## Phytohormones and related compounds in leaves of unstressed maize B73 seedlings

Leaves of maize (Zea mays, inbred B73) seedlings were sampled before the start of an osmotic stress treatment. A targeted panel was quantified that covers abscisic acid, jasmonates, auxins, cytokinins, gibberellins, salicylic acid and the ethylene precursor ACC. The aromatic amino acids phenylalanine and tryptophan were included as precursors of salicylic acid and auxin.

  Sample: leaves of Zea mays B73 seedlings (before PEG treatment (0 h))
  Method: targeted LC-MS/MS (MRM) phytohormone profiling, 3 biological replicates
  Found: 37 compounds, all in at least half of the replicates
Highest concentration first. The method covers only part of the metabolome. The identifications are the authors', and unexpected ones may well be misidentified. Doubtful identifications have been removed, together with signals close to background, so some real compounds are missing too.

1. Phenylalanine
2. Tryptophan
3. Abscisic acid glucose ester
4. 12-OPDA
5. 1-Aminocyclopropanecarboxylic acid
6. Salicylic acid
7. Tryptamine
8. Gibberellin A29
9. Jasmonic acid
10. Salicylic acid 2-O-beta-glucoside
11. Oxindole-3-acetic acid
12. Abscisic acid
13. Indoleacetylglycine
14. cis-Zeatin O-glucoside riboside
15. Indole-3-acetic acid
16. Dihydrojasmonic acid
17. Gibberellin A19
18. N6-Isopentenyladenine 7-glucoside
19. Abscisic aldehyde  found in 2 of 3
20. Indole-3-carboxaldehyde
21. Jasmonoylisoleucine
22. Indole-3-acetonitrile
23. Methyl jasmonate  found in 2 of 3
24. trans-Zeatin O-glucoside
25. trans-Zeatin
26. Gibberellin A8  found in 2 of 3
27. Indole-3-acetyl-aspartic acid
28. cis-Zeatin riboside monophosphate
29. Gibberellin A7
30. 2-Methylthio-cis-zeatin riboside
31. Methyl indole-3-acetate
32. Gibberellin A34  found in 2 of 3
33. cis-Zeatin
34. cis-Zeatin 9-glucoside
35. JA-Val
36. Isopentenyladenine
37. 2-Methylthio-cis-zeatin  found in 2 of 3

Phenylalanine and tryptophan, the amino acid precursors in the panel, are the most abundant compounds by far. Among the hormones themselves, the storage conjugate abscisic acid glucose ester and the jasmonate precursor 12-OPDA lead, and the conjugate is far more abundant than free abscisic acid.